TG 14:0_32:2

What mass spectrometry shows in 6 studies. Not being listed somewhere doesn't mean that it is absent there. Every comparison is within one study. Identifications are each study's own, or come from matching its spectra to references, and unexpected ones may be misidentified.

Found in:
  N/TERT-1 cells (Homo sapiens): 1 study
  786-O xenograft tumor (Homo sapiens with Mus musculus): 1 study
  blood serum (Homo sapiens): 1 study
  blood plasma (Homo sapiens): 1 study
  breast cancer cell lines (Homo sapiens): 1 study
  EO771 cells (Mus musculus): 1 study

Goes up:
  EDTA blood plasma of adults | 6 months after COVID-19 hospitalization vs healthy controls | 2.1x (n=28)
  EDTA blood plasma of adults | 6-month convalescence vs acute COVID-19 | 1.9x (n=117)
  mouse EO771 breast cancer cells | palmitoleic acid (5 µM, 2 days) vs DMSO | 49x (n=3)